Maltose

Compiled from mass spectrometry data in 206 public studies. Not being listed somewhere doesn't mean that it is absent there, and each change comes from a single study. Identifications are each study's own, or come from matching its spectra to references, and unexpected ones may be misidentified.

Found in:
• feces (Mus musculus): 23 studies
• feces (Homo sapiens): 15 studies
• blood plasma (Homo sapiens): 13 studies
• liver (Mus musculus): 13 studies
• cecal contents (Mus musculus): 9 studies
• blood serum (Homo sapiens): 7 studies
• colon contents (Mus musculus): 5 studies
• urine (Homo sapiens): 4 studies
• intestinal contents (Mus musculus): 3 studies
• gastrocnemius muscle (Mus musculus): 3 studies
• root (Arabidopsis thaliana): 2 studies
• rumen fluid (Bos taurus): 2 studies
• rumen fluid (Capra hircus): 2 studies
• head (Drosophila melanogaster): 2 studies
• cecal contents (Gallus gallus): 2 studies
• shoot (Lotus japonicus): 2 studies
• quadriceps muscle (Mus musculus): 2 studies
• brain (Mus musculus): 2 studies
• leaf (Nicotiana tabacum): 2 studies
• seed (Oryza sativa): 2 studies
• liver (Rattus norvegicus): 2 studies
• cecal content (Rattus norvegicus): 2 studies
• cultured cells (Staphylococcus aureus): 2 studies
• cultured cells (Streptococcus pneumoniae): 2 studies
• leaf (Amaranthus caudatus): 1 study
• leaf (Amaranthus cruentus): 1 study
• leaf (Amaranthus hypochondriacus): 1 study
• whole body (Anopheles coluzzii with Plasmodium falciparum): 1 study
• shoot (Arabidopsis thaliana): 1 study
• seedling (Arabidopsis thaliana): 1 study
• seed (Arabidopsis thaliana): 1 study
• cell suspension culture (Arabidopsis thaliana): 1 study
• leaf (Arabidopsis thaliana): 1 study
• aerial parts (Arabidopsis thaliana): 1 study
• shoot (Arachis hypogaea): 1 study
• brain (Bombus terrestris): 1 study
• hemolymph (Bombus terrestris): 1 study
• midgut (Bombyx mori): 1 study
• whole larva (Bombyx mori): 1 study
• feces (Bos taurus): 1 study
• rectal contents (Bos taurus): 1 study
• mesophyll cells (Brassica napus): 1 study
• guard cells (Brassica napus): 1 study
• shoot (Brassica napus): 1 study
• inflorescence (Cannabis sativa): 1 study
• seed (Chenopodium quinoa): 1 study
• cultured cells (Chlamydomonas reinhardtii): 1 study
• cultured cells (Chlorella sp.): 1 study
• pistil (Clematis): 1 study
• hindgut (Cyprinus carpio): 1 study
• hindgut (Cyprinus carpio with Aeromonas hydrophila): 1 study
• mycelium (Cytospora chrysosperma): 1 study
• cultured cells (Ditylum sp.): 1 study
• whole body (Drosophila melanogaster): 1 study
• third instar larva (Drosophila melanogaster): 1 study
• whole organism (Eisenia fetida): 1 study
• liver (Eleutheronema tetradactylum): 1 study
• blood plasma (Equus caballus): 1 study
• cultured cells (Escherichia coli): 1 study
• feces (Felis catus): 1 study
• root (Glycine max): 1 study
• tempeh (Glycine max with Rhizopus sp.): 1 study
• leaf (Glycine soja): 1 study
• root (Glycine soja): 1 study
• HEK293 cells (Homo sapiens): 1 study
• vagina (Homo sapiens): 1 study
• nasal mucosa (Homo sapiens): 1 study
• bronchial epithelial lining fluid (Homo sapiens): 1 study
• nasal lavage fluid (Homo sapiens): 1 study
• sputum (Homo sapiens): 1 study
• saliva (Homo sapiens): 1 study
• skin (Homo sapiens): 1 study
• patient-derived xenograft tumor (Homo sapiens with Mus musculus): 1 study
• breast tumor (Homo sapiens): 1 study
• leukocytes (Homo sapiens): 1 study
• glioblastoma xenograft (Homo sapiens with Mus musculus): 1 study
• neuroepithelial stem cells (Homo sapiens): 1 study
• Jurkat cells (Homo sapiens): 1 study
• MOLT-16 cells (Homo sapiens): 1 study
• pancreas (Homo sapiens): 1 study
• Panc 10.05 cells (Homo sapiens): 1 study
• grain (Hordeum vulgare): 1 study
• ISE6 cells (Ixodes scapularis): 1 study
• ISE6 cells (Ixodes scapularis with Anaplasma phagocytophilum): 1 study
• ISE6 cells (Ixodes scapularis with Borrelia burgdorferi): 1 study
• ISE6 cells (Ixodes scapularis with Rickettsia buchneri): 1 study
• shoot (Lavandula angustifolia): 1 study
• whole plant (Lemna aequinoctialis): 1 study
• leaf (Lolium perenne): 1 study
• shoot (Lotus burttii): 1 study
• shoot (Lotus corniculatus): 1 study
• shoot (Lotus creticus): 1 study
• shoot (Lotus filicaulis): 1 study
• shoot (Lotus tenuis): 1 study
• shoot (Lotus uliginosus): 1 study
• bud (Lycium barbarum): 1 study
• root (Medicago sativa): 1 study
• seed (Medicago truncatula): 1 study
• intestinal contents (Micropterus salmoides): 1 study
• duodenal contents (Mus musculus): 1 study
• jejunal contents (Mus musculus): 1 study
• ileal contents (Mus musculus): 1 study
• feces (Mus musculus with Romboutsia ilealis): 1 study
• heart left ventricle (Mus musculus): 1 study
• feces (Mus musculus with Rhizopus microsporus): 1 study
• colon (Mus musculus): 1 study
• blood serum (Mus musculus): 1 study
• lung (Mus musculus): 1 study
• stomach (Mus musculus): 1 study
• epididymal white adipose tissue (Mus musculus): 1 study
• skeletal muscle (Mus musculus): 1 study
• visceral white adipose tissue (Mus musculus): 1 study
• prostate (Mus musculus): 1 study
• placenta (Mus musculus): 1 study
• fetal serum (Mus musculus): 1 study
• cerebral cortex (Mus musculus): 1 study
• heart (Mus musculus): 1 study
• leaf (Nicotiana tabacum with Bacillus velezensis): 1 study
• leaf (Nicotiana tabacum with Enterobacter hormaechei): 1 study
• liver (Oncorhynchus mykiss): 1 study
• grain (Oryza sativa): 1 study
• feces (Ovis aries): 1 study
• rumen contents (Ovis aries): 1 study
• fibrous root (Panax notoginseng): 1 study
• hepatopancreas (Penaeus vannamei): 1 study
• leaf (Pisum sativum): 1 study
• feces (Rattus norvegicus): 1 study
• urine (Rattus norvegicus): 1 study
• bark (Salix integra): 1 study
• bark (Salix miyabeana): 1 study
• bark (Salix × jiangsuensis): 1 study
• intestine (Seriola dumerili): 1 study
• leaf (Solanum tuberosum): 1 study
• cultured cells (Streptococcus pyogenes): 1 study
• feces (Sus scrofa): 1 study
• colon contents (Sus scrofa): 1 study
• heart (Sus scrofa): 1 study
• pupa (Telenomus remus): 1 study
• cultured cells (Thalassiosira sp.): 1 study
• grain flour (Triticum aestivum): 1 study
• leaf (Vitis vinifera): 1 study
• compost (microbial community): 1 study
• hot spring microbial mat (microbial community): 1 study
• supragingival dental plaque (microbial community with Homo sapiens): 1 study
• periphyton (microbial community): 1 study
• hindgut (microbial community with Bombus terrestris): 1 study

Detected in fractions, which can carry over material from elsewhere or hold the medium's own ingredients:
• cultured cells, extracellular vesicles (Alicyclobacillus acidoterrestris): 1 study
• cultured cells, culture medium (Aspergillus fumigatus): 1 study
• cultured cells, culture medium (Enterococcus faecium): 1 study
• leaf, apoplast (Hordeum vulgare): 1 study
• leaf, apoplast (Hordeum vulgare with Xanthomonas translucens): 1 study
• cultured cells, culture medium (Lacticaseibacillus rhamnosus): 1 study
• cultured cells, culture medium (Limosilactobacillus fermentum): 1 study
• cultured cells, culture medium (Streptomyces sp. HU2014): 1 study
• biological soil crust, soil water (microbial community): 1 study

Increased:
• human EDTA blood plasma from adults in HLA-identical sibling stem cell transplant pairs; transplant recipients at acute GVHD onset vs healthy sibling donors: 2.4x (n=26)
• brain tissue (cortex, hippocampus and thalamus) of male C57BL/6J mice; stroke ipsilateral vs sham, 1 day: 11x (n=6)
• brain tissue (cortex, hippocampus and thalamus) of male C57BL/6J mice; stroke ipsilateral vs sham, 2 weeks: 2.4x (n=6)
• cecal content of 7-week-old female C57BL/6 mice; Envigo (hyperparasitemia-susceptible) vs Jackson (resistant) vendor mice: 4.7x (n=6)
• colon tissue of male C57BL/6 mice; DSS-induced colitis vs healthy control: 3x (n=6)
• feces of male C57BL/6J mice; cefaclor exposure vs no antibiotic: 1.7x (n=10)
• heads of adult male Drosophila melanogaster (w1118CS); high sugar diet (7 days) vs control diet, both refed with glucose: 6.2x (n=5)
• hearts of 15-week-old male FVB mice; ErbB2 knock-in plus ERRα knockout vs wild type: 2.5x (n=8)
• left ventricular myocardium of male C57BL/6J mice; myocardial ischemia-reperfusion (infarct border zone) vs sham: 3.9x (n=8)
• hindguts of adult Bombus terrestris worker bees; Lactobacillus apis supplementation (9 days) vs unsupplemented: 5.9x (n=6)
• leaves of wild soybean (Glycine soja) seedlings; low potassium (2 weeks) vs normal potassium, barren-tolerant ecotype GS2: 1.6x (n=4)
• leaves of 2-month-old greenhouse-grown Amaranthus caudatus plants; cultivar Emerald Tassels vs Coral Fountain: 4.3x (n=3)
• leaves of 2-month-old greenhouse-grown Amaranthus cruentus plants; cultivar Hopi Red Dye vs Golden Giant: 4.5x (n=3)
• leaves of field-grown Vitis vinifera 'Malvasia Fina' vines; esca chlorotic leaves vs healthy vines: 2.5x (n=6)
• leaves of field-grown Vitis vinifera 'Malvasia Fina' vines; esca scorched leaves vs healthy vines: 2.5x (n=6)
• resected lung tissue from patients with early-stage lung adenocarcinoma; early-stage lung adenocarcinoma tumour vs paired normal adjacent tissue: 2x (n=65)
• pupae of the egg parasitoid Telenomus remus dissected from Spodoptera frugiperda host eggs; 2 °C vs 26 °C for 4 h: 1.9x (n=6)
• rumen fluid of lactating Holstein cows vs rumen fluid of Holstein growing heifers; lactating cows vs growing heifers, normal period: 3.8x (n=6)
• whole 11-day-old Arabidopsis thaliana Col-0 seedlings grown on agar plates; heat 45 °C for 5 h vs unstressed control: 3.2x (n=3)
• shoots of Lotus burttii B303 plants; gradual NaCl stress up to 150 mM vs control: 2.4x (n=6)
• shoots of Lotus japonicus MG-20 plants; gradual NaCl stress up to 150 mM vs control: 1.8x (n=6)
• shoots of Lotus filicaulis plants; gradual NaCl up to 150 mM vs no added salt: 1.9x (n=6)
• shoots of 28-day-old soil-grown Lotus japonicus Gifu plants; stepwise NaCl to 100 mM vs no salt: 1.6x (n=7)
• shoots of 28-day-old soil-grown Lotus japonicus Gifu plants; stepwise NaCl to 150 mM vs no salt: 2.1x (n=7)
• shoots of 28-day-old soil-grown Lotus japonicus Gifu plants; 75 mM NaCl from germination vs no salt: 4.4x (n=6)
• shoots of 28-day-old soil-grown Lotus japonicus Gifu plants; gradual acclimation to 150 mM NaCl vs no salt: 1.9x (n=7)
• shoots of 28-day-old soil-grown Lotus japonicus Gifu plants; 50 mM NaCl from germination vs no salt: 6.3x (n=7)
• shoots of 28-day-old soil-grown Lotus japonicus Gifu plants; 75 mM NaCl from germination vs no salt: 9.5x (n=5)
• shoots of soil-grown Lotus japonicus Gifu plants at 28 days; NaCl stepwise to 100 mM vs no salt: 3.4x (n=6)
• shoots of soil-grown Lotus japonicus Gifu plants at 28 days; NaCl stepwise to 150 mM vs no salt: 4.7x (n=6)
• shoots of soil-grown Lotus japonicus Gifu plants at 28 days; 50 mM NaCl from germination vs no salt: 6.7x (n=6)
• shoots of soil-grown Lotus japonicus Gifu plants at 28 days; 75 mM NaCl from germination vs no salt: 2.8x (n=4)
• shoots of hydroponically grown peanut (Arachis hypogaea cv. Luhua 14) seedlings; salt stress then 3-day recovery vs no salt: 1.7x (n=6)
• skin biopsies from the lower leg of older human adults; acute wound edge day 1 vs unwounded skin: 3x (n=13)
• skin biopsies from the lower leg of older human adults; acute wound edge day 7 vs unwounded skin: 2.9x (n=13)
• skin biopsies from the lower leg of older human adults; chronic venous ulcer edge vs unwounded skin: 1.6x (n=9)
• tempe made from Glycine max soybeans fermented with a Rhizopus starter; sonication 30 min at 20 °C vs no sonication: 2x (n=3)
• bodies (thorax and abdomen) of adult male Drosophila melanogaster (w1118CS); refed with glucose (1 h) vs fasted, on control diet: 3.5x (n=5)
• bodies (thorax and abdomen) of adult male Drosophila melanogaster (w1118CS); refed with glucose (1 h) vs fasted, after 7 days of high sugar diet: 1.8x (n=5)
• whole plants of Lemna paucicostata (Lemna aequinoctialis) grown in liquid half-strength MS medium; 1 µM coronatine from day 0 vs untreated, harvested on day 32: 1.5x (n=4)

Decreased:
• cecal content of 7-week-old female C57BL/6 mice; Charles River (hyperparasitemia-susceptible) vs Jackson (resistant) vendor mice: 1.6x (n=6)
• Staphylococcus aureus strain BPH2900 cells; human serum vs RPMI medium: 2.1x (n=6)
• cells of the clinical Escherichia coli isolate MS14386; pooled human serum vs RPMI medium (2 h): 6.2x (n=6)
• cells of the clinical Escherichia coli isolate MS14387; pooled human serum vs RPMI medium (2 h): 3.1x (n=5)
• feces of mice; high-fat diet vs control diet: 2.6x (n=3)
• feces of Collaborative Cross mice; 8 weeks after transfer to LBNL (LBNL chow) vs at UNC (UNC chow): 1.7x (n=48)
• feces of female C57BL/6J mice; antibiotic treatment vs untreated: 2.5x (n=8)
• intestinal contents of male C57BL/6J mice; 24 h fasting vs ad libitum feeding: 4.9x (n=5)
• liver of rats; long-term P. acidilactici YH-15 vs none, both on high-fat diet: 4.7x (n=3)
• pancreatic tissue from patients with pancreatic ductal adenocarcinoma; PDAC tumor vs non-tumor pancreatic tissue: 2.8x (n=33)
• dorsolateral prostate lobes of 24-week-old FVB mice; Hi-MYC vs wild type, both on control diet: 1.8x (n=6)
• dorsolateral prostate lobes of 24-week-old FVB mice; Hi-MYC vs wild type, both on high-fat diet: 2.1x (n=6)
• developing grains of field-grown rice (Oryza sativa); 42 vs 28 days after flowering, cultivar Nipponbare: 2.2x (n=4)
• developing grains of field-grown rice (Oryza sativa); 14 vs 7 days after flowering, cultivar 9311: 8.3x (n=4)
• whole 11-day-old Arabidopsis thaliana seedlings grown on agar plates; ahp2,3,5 triple mutant vs wild type, both 200 mM NaCl for 24 h: 4.5x (n=3)
• whole 11-day-old Arabidopsis thaliana seedlings grown on agar plates; arr1,10,12 triple mutant vs wild type, both 200 mM NaCl for 24 h: 2.1x (n=3)
• skeletal muscle of adult male C57BL/6J mice; high-fat diet vs standard diet, wild type: 1.6x (n=5)

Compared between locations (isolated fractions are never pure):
• brain tissue (cortex, hippocampus and thalamus) of male C57BL/6J mice; ipsilateral vs contralateral hemisphere, 1 day after stroke: 10x higher (n=7)
• brain tissue (cortex, hippocampus and thalamus) of male C57BL/6J mice; ipsilateral vs contralateral hemisphere, 2 weeks after stroke: 2.8x higher (n=6)